Metabolites named in mouse serum by positive-mode LC-MS, uninfected and Toxoplasma gondii-infected BALB/c mice

Female BALB/c mice were mock-infected or orally infected with cysts of the type II Pru strain of Toxoplasma gondii, an intracellular protozoan parasite that causes toxoplasmosis. Serum was collected at 7, 14 and 21 days after infection. It was deproteinized and analysed by untargeted reverse-phase LC-MS in positive ionization mode. Names come from accurate-mass database matches and should be treated as putative.

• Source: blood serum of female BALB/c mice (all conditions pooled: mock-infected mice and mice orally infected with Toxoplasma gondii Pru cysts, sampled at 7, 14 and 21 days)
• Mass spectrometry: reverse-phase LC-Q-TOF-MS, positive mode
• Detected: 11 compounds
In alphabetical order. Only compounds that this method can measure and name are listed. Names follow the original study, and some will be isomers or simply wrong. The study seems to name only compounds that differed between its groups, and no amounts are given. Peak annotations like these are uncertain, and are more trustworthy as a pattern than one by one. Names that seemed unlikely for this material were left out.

• CAR 16:1
• Choline
• Glycerophosphocholine
• Kynurenine
• LPC 15:0
• LPE O-16:0
• Methionine
• Serotonin
• Tryptophan
• Tyrosine
• Valine

The list has no amounts and is not ranked. Tryptophan appears together with two of its metabolites, kynurenine and serotonin; serotonin in serum comes largely from platelets that release it during clotting. Choline-containing compounds (choline, glycerophosphocholine, a lysophosphatidylcholine), a lysophosphatidylethanolamine ether lipid, an acylcarnitine and several essential amino acids are also named.